**Metabolites of sarafloxacin-susceptible Salmonella Typhimurium cells in exponential growth (HILIC LC-MS, positive mode)**

Salmonella enterica serovar Typhimurium was serially passaged in LB broth without antibiotic, alongside a parallel line passaged under sarafloxacin, a veterinary fluoroquinolone that traps DNA gyrase and topoisomerase IV on DNA. Cells of the drug-free line were grown to exponential phase, washed in PBS, quenched in liquid nitrogen and extracted with cold methanol, acetonitrile and water. The extracts were profiled by hydrophilic-interaction chromatography with positive-mode electrospray mass spectrometry.

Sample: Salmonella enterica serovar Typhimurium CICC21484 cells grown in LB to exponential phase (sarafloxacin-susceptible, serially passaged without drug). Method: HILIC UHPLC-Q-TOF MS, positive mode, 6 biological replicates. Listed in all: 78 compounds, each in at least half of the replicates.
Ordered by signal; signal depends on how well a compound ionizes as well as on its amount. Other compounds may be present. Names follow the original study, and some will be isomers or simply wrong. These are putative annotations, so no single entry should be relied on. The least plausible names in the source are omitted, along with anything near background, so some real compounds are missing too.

- 5'-Methylthioadenosine
- Adenosine
- Nicotinic acid mononucleotide
- Adenine
- AMP
- Arginine
- Phenylalanine
- S-Adenosylmethionine
- LPE 16:0
- ADP
- Cytosine
- Pro-Arg
- Histidine
- Glutathione disulfide
- N-Acetylputrescine
- Glutamic acid
- Nicotinic acid
- Val-Ala
- Pro-Glu
- Citrulline
- Uracil
- Pantothenic acid
- Argininosuccinic acid
- NMN
- Thiamine
- PE 16:0_18:1
- Methionine
- Tyrosine
- Hypoxanthine
- Acetyl-CoA
- Gly-Glu
- Guanosine
- Putrescine
- UMP
- NAD+
- gamma-Glu-Glu
- Deoxyadenosine
- Inosine
- Pro-Val
- Tryptophan
- Pro-Gln
- CMP
- Ser-Ile
- Val-Asp
- Ala-Glu
- Betaine
- Thiamine pyrophosphate
- Glutathione
- Pro-Gly
- NADP+
- Dihydrouracil
- Glycerophosphoethanolamine
- Ser-Glu
- Riboflavin
- Pro-Asp
- GMP
- Coenzyme A
- Pro-Ala
- Val-Glu
- Ala-Lys
- FMN
- Pro-Thr
- GABA
- Ser-Val
- Lys-Thr
- Leu-Val
- Pro-Phe
- Lys-Val
- Lys-Ile
- dAMP
- Thr-Glu
- Val-Met
- FAD
- Phe-Thr
- Dephospho-CoA
- Leu-Tyr
- Val-Trp
- Val-Val

Adenine-containing compounds dominate the top of the ranking: 5'-methylthioadenosine, adenosine, adenine and AMP. Dipeptides make up a large part of the list, and some may come from the peptide-rich LB medium. Positive-mode signal depends strongly on how well each compound ionizes, so the ranking is not a reliable guide to relative amounts.